Title: Docosahexaenoylcholine

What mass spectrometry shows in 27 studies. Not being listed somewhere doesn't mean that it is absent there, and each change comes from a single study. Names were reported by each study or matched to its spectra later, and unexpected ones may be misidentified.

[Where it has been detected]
  blood plasma (Homo sapiens) [11 studies]
  blood serum (Homo sapiens) [6 studies]
  blood serum (Mus musculus) [6 studies]
  brain (Mus musculus) [2 studies]
  blood plasma (Mus musculus) [1 study]
  fetal serum (Mus musculus) [1 study]
  blood serum (Rattus norvegicus) [1 study]

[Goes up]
  acute GvHD onset vs no GvHD, both after allogeneic stem cell transplant, in EDTA blood plasma of adults: 1.9-fold (n=12)
  transplant recipients at acute GvHD onset vs healthy sibling donors, in EDTA blood plasma of adults: 1.6-fold (n=12)
  Envigo (hyperparasitemia-susceptible) vs Jackson (resistant) vendor mice, in blood serum of 7-week-old female C57BL/6 mice: 2.7-fold (n=6)
  postnatal day 56 vs postnatal day 21, vehicle-treated, in mid-brain segment including basal ganglia of C57BL/6 mice: 1.6-fold (n=6)

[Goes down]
  after maximal exercise vs at rest, endurance athletes, in venous blood serum of healthy adult men: 5.4-fold (n=11)
  after maximal exercise vs at rest, natural bodybuilders, in venous blood serum of healthy adult men: 7.3-fold (n=9)